== N-Succinylisoleucine ==

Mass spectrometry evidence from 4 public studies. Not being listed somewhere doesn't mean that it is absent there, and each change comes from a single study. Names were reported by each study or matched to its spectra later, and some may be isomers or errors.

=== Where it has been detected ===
urine (Homo sapiens); 2 studies
feces (Homo sapiens); 1 study
meconium (Homo sapiens); 1 study